# Membrane lipids of cultured Akkermansia muciniphila ATCC BAA-835 (negative-mode LC-MS/MS)

Cultured Akkermansia muciniphila, a mucin-degrading gut bacterium, was broken by sonication, and its membranes were collected by ultracentrifugation. Lipids were extracted with methyl tert-butyl ether and methanol and measured by targeted MRM mass spectrometry in negative ion mode. The work profiled membranes from several gut bacteria as part of a study of a peptide designed to selectively kill Fusobacterium. Annotations rest on retention time and ion transitions, not on authentic standards.

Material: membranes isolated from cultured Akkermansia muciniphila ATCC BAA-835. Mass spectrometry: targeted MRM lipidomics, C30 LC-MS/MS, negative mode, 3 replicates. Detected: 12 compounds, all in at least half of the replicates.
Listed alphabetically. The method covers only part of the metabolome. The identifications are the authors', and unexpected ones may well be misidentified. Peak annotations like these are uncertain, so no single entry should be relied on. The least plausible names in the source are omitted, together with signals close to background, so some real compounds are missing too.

- FA 18:1
- Heptadecanoic acid
- LPG 15:0
- LPG 17:0
- LPG 18:1
- Myristic acid
- Palmitic acid
- PE 16:0_18:1
- Pentadecanoic acid
- PG 14:0_16:0
- PG 14:0_16:1
- Stearic acid

Phosphatidylglycerol and its lyso forms (LPG) make up most of the phospholipids listed, and the one phosphatidylethanolamine listed is PE 16:0_18:1. Several odd-chain saturated species were detected, including pentadecanoic and heptadecanoic acids and LPG 15:0 and 17:0. Free fatty acids here may partly come from hydrolysis or fragmentation of membrane phospholipids.